**Polar metabolites and lipids detected in human colorectal cancer organoids by HILIC negative-mode LC-MS**

Organoids grown from human colorectal tumours were cultured in Matrigel, a gel-like basement-membrane matrix. Some were exposed to the chemotherapy drug 5-fluorouracil for 24 hours. 5-Fluorouracil is a pyrimidine analogue that blocks thymidylate synthase and disrupts nucleotide and RNA metabolism. Extracts were separated by hydrophilic interaction chromatography and measured by high-resolution mass spectrometry in negative ion mode, and only features above the signal of matrix-only blanks were kept.

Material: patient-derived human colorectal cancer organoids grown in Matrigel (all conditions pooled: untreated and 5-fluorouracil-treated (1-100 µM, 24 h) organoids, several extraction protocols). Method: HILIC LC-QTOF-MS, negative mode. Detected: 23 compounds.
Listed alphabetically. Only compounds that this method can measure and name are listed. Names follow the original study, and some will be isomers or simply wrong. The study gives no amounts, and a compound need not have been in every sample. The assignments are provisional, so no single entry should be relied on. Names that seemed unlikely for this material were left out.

1-Methyladenosine; Adenine; Adenosine; Alanine; Allantoin; Carnitine; Deoxyuridine; Glutamine; Inosine; Lactic acid; LPC 20:3; LPC 20:4; LPE 16:0; LPE 20:4; N-Acetylalanine; N-Acetylmethionine; Pantothenic acid; PE P-34:1; PI 38:4; PS 36:1.
PS 38:4; Pyroglutamic acid; Xanthine.

Nucleosides and purine bases make up a large share of the list, including adenosine, inosine, deoxyuridine, 1-methyladenosine, adenine and xanthine, alongside amino acids and a few lysophospholipids and phospholipids. Cells were extracted together with their surrounding matrix, so some small molecules may partly come from the matrix or the culture medium.